Title: beta-Guanidinopropionic acid

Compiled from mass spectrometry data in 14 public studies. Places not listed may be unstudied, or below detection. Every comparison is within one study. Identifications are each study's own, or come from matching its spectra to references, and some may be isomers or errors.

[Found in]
- blood plasma (Homo sapiens); 4 studies
- urine (Homo sapiens); 2 studies
- cecal contents (Rattus norvegicus); 2 studies
- blood serum (Homo sapiens); 1 study
- patient-derived xenograft tumor (Homo sapiens with Mus musculus); 1 study
- blood plasma (Mus musculus); 1 study
- feces (Mus musculus); 1 study
- epididymal white adipose tissue (Mus musculus); 1 study
- placenta (Mus musculus); 1 study
- blood serum (Rattus norvegicus); 1 study